# Selfheal (Prunella vulgaris) leaves compared with fine roots: untargeted metabolite profile

Selfheal (Prunella vulgaris) is a small perennial in the mint family, known for phenolic acids and triterpenoids. Its leaves and fine roots were collected at peak biomass from plots of the Jena Experiment, a grassland experiment that varies sown species richness, and samples from across the richness levels are combined. Metabolites were profiled by untargeted reversed-phase LC-MS in positive mode, with putative names from spectral matching.

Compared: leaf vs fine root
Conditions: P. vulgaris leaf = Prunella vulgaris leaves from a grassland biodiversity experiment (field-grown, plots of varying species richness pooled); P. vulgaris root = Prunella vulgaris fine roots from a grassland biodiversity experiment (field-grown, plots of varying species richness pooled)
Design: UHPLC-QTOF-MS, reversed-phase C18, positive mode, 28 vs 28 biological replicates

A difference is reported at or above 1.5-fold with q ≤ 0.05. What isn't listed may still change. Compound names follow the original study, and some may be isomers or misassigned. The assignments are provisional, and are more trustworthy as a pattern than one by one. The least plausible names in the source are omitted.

Of 58 compounds compared, 3 were higher and 6 lower in “P. vulgaris leaf” than in “P. vulgaris root”.

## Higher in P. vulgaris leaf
Quercetin 3-O-malonylglucoside: 1200×; Abscisic acid glucose ester: 33×; Gallic acid: 7.1×.

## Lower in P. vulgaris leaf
Glutamine: 8×; Vanillic acid: 6.5×; 1-O-Sinapoylglucose: 4.2×; LPE 18:0: 3.9×; 3-O-Feruloylquinic acid: 3.6×; LPE 16:0: 1.6×.

A quercetin malonylglucoside is overwhelmingly leaf-biased. So is a glucose ester of abscisic acid, a storage form of the drought hormone. Fine roots are richer in glutamine, in vanillic acid and in the phenolic acid conjugates sinapoylglucose and feruloylquinic acid, as well as in saturated lysophosphatidylethanolamines.